== CE 15:0 ==

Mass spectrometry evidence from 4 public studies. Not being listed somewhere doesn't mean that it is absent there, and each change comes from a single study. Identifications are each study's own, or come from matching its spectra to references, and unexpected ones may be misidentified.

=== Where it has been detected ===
- blood plasma (Homo sapiens)  2 studies
- Huh7 cells (Homo sapiens)  1 study
- blood serum (Homo sapiens)  1 study

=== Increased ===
- EDTA blood plasma of adults; 6-month convalescence vs acute COVID-19: 1.7x (n=117)